Title: LPC 22:2

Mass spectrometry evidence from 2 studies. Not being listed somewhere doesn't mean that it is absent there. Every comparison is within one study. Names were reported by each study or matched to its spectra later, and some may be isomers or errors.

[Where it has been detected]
  colon (Macaca fascicularis)	1 study
  ovary (Mytilus edulis)	1 study
  testis (Mytilus edulis)	1 study

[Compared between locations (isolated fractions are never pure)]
  Mytilus edulis; ovary vs testis: 3.3× higher (n=43)